# Phosphatidylcholines, lysophosphatidylcholines and acylcarnitines in plasma of 30-day-old male Sprague-Dawley rats (vehicle controls)

Male Sprague-Dawley rat pups received injections of corn oil vehicle on postnatal days 1, 3 and 5. They served as untreated controls in a study of neonatal estradiol exposure followed by adult testosterone and estradiol implants, a model of chronic prostate inflammation. Plasma was taken at postnatal day 30. Lipids and acylcarnitines were measured with a commercial targeted kit by flow-injection tandem mass spectrometry.

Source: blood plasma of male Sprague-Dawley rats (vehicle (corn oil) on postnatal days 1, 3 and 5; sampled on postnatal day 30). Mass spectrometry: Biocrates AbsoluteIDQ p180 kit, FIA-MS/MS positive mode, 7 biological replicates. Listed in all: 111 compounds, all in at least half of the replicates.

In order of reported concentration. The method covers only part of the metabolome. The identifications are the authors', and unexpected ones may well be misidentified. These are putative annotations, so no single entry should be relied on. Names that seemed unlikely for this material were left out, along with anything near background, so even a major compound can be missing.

{"Rank": 1, "Name": "LPC 16:0"}
{"Rank": 2, "Name": "LPC 18:2"}
{"Rank": 3, "Name": "PC 34:2"}
{"Rank": 4, "Name": "PC 36:4"}
{"Rank": 5, "Name": "PC 36:2"}
{"Rank": 6, "Name": "LPC 20:4"}
{"Rank": 7, "Name": "PC 38:4"}
{"Rank": 8, "Name": "LPC 18:1"}
{"Rank": 9, "Name": "PC 38:6"}
{"Rank": 10, "Name": "PC 34:1"}
{"Rank": 11, "Name": "PC 36:3"}
{"Rank": 12, "Name": "PC 40:6"}
{"Rank": 13, "Name": "PC 38:5"}
{"Rank": 14, "Name": "Carnitine"}
{"Rank": 15, "Name": "LPC 14:0"}
{"Rank": 16, "Name": "LPC 16:1"}
{"Rank": 17, "Name": "PC 38:3"}
{"Rank": 18, "Name": "PC 36:1"}
{"Rank": 19, "Name": "CAR 2:0"}
{"Rank": 20, "Name": "LPC 20:3"}
{"Rank": 21, "Name": "PC 36:5"}
{"Rank": 22, "Name": "LPC 17:0"}
{"Rank": 23, "Name": "PC 32:0"}
{"Rank": 24, "Name": "PC 34:3"}
{"Rank": 25, "Name": "PC 32:1"}
{"Rank": 26, "Name": "PC 40:5"}
{"Rank": 27, "Name": "PC O-36:2"}
{"Rank": 28, "Name": "PC O-36:4"}
{"Rank": 29, "Name": "PC O-34:2"}
{"Rank": 30, "Name": "PC O-36:1"}
{"Rank": 31, "Name": "PC O-38:4"}
{"Rank": 32, "Name": "PC O-38:5"}
{"Rank": 33, "Name": "PC O-34:1"}
{"Rank": 34, "Name": "PC O-38:2"}
{"Rank": 35, "Name": "PC O-40:1"}
{"Rank": 36, "Name": "PC O-40:6"}
{"Rank": 37, "Name": "PC O-38:6"}
{"Rank": 38, "Name": "PC O-38:3"}
{"Rank": 39, "Name": "PC O-40:5"}
{"Rank": 40, "Name": "PC 30:0"}
{"Rank": 41, "Name": "PC 34:4"}
{"Rank": 42, "Name": "LPC 24:0"}
{"Rank": 43, "Name": "PC O-40:4"}
{"Rank": 44, "Name": "PC 40:4"}
{"Rank": 45, "Name": "LPC 26:1"}
{"Rank": 46, "Name": "PC O-36:5"}
{"Rank": 47, "Name": "PC O-38:0"}
{"Rank": 48, "Name": "PC O-36:3"}
{"Rank": 49, "Name": "PC 36:0"}
{"Rank": 50, "Name": "PC O-38:1"}
{"Rank": 51, "Name": "PC O-32:1"}
{"Rank": 52, "Name": "PC O-42:3"}
{"Rank": 53, "Name": "LPC 26:0"}
{"Rank": 54, "Name": "PC O-42:5"}
{"Rank": 55, "Name": "PC 38:0"}
{"Rank": 56, "Name": "PC O-34:3"}
{"Rank": 57, "Name": "PC O-40:3"}
{"Rank": 58, "Name": "PC O-40:2"}
{"Rank": 59, "Name": "PC 36:6"}
{"Rank": 60, "Name": "PC O-30:1"}
{"Rank": 61, "Name": "PC 40:2"}
{"Rank": 62, "Name": "PC O-36:0"}
{"Rank": 63, "Name": "PC 42:6"}
{"Rank": 64, "Name": "CAR 3:0"}
{"Rank": 65, "Name": "PC 40:3"}
{"Rank": 66, "Name": "PC O-34:0"}
{"Rank": 67, "Name": "PC O-42:2"}
{"Rank": 68, "Name": "PC 40:1"}
{"Rank": 69, "Name": "PC O-32:2"}
{"Rank": 70, "Name": "PC 42:2"}
{"Rank": 71, "Name": "PC O-30:0"}
{"Rank": 72, "Name": "CAR 16:0"}
{"Rank": 73, "Name": "PC 32:3"}
{"Rank": 74, "Name": "CAR 6:0 or CAR 4:1;DC"}
{"Rank": 75, "Name": "PC 42:4"}
{"Rank": 76, "Name": "PC 42:5"}
{"Rank": 77, "Name": "PC O-44:5"}
{"Rank": 78, "Name": "PC O-42:4"}
{"Rank": 79, "Name": "PC O-44:6"}
{"Rank": 80, "Name": "CAR 5:0"}
{"Rank": 81, "Name": "CAR 10:0"}
{"Rank": 82, "Name": "CAR 3:0;O2 or CAR 4:0;O"}
{"Rank": 83, "Name": "CAR 10:1"}
{"Rank": 84, "Name": "CAR 12:1"}
{"Rank": 85, "Name": "CAR 12:0"}
{"Rank": 86, "Name": "CAR 18:1"}
{"Rank": 87, "Name": "CAR 5:0;DC;Me"}
{"Rank": 88, "Name": "CAR 8:0"}
{"Rank": 89, "Name": "CAR 12:0;DC"}
{"Rank": 90, "Name": "CAR 14:0"}
{"Rank": 91, "Name": "CAR 5:0;OH or CAR 4:0;DC;Me"}
{"Rank": 92, "Name": "CAR 18:0"}
{"Rank": 93, "Name": "CAR 5:0;DC or CAR 6:0;OH"}
{"Rank": 94, "Name": "CAR 18:2"}
{"Rank": 95, "Name": "CAR 5:1"}
{"Rank": 96, "Name": "CAR 10:2"}
{"Rank": 97, "Name": "CAR 4:1"}
{"Rank": 98, "Name": "CAR 6:1"}
{"Rank": 99, "Name": "CAR 16:1"}
{"Rank": 100, "Name": "CAR 3:0;OH"}
{"Rank": 101, "Name": "CAR 14:1;OH"}
{"Rank": 102, "Name": "CAR 18:1;OH"}
{"Rank": 103, "Name": "CAR 16:1;OH"}
{"Rank": 104, "Name": "CAR 5:1;DC"}
{"Rank": 105, "Name": "CAR 14:2"}
{"Rank": 106, "Name": "CAR 16:2"}
{"Rank": 107, "Name": "CAR 14:1"}
{"Rank": 108, "Name": "CAR 16:2;OH"}
{"Rank": 109, "Name": "CAR 16:0;OH"}
{"Rank": 110, "Name": "CAR 14:2;OH"}
{"Rank": 111, "Name": "CAR 7:0;DC"}

Lysophosphatidylcholines 16:0 and 18:2 lead the list, followed by diacyl phosphatidylcholines 34:2, 36:4 and 36:2, with ether-linked (PC O-) species forming a long, low tail. Flow-injection measurement reports each lipid only by total carbons and double bonds, so one name can cover several isomers, and diacyl versus ether assignments are tentative. Free carnitine and acetylcarnitine (CAR 2:0) are the most prominent members of the carnitine class.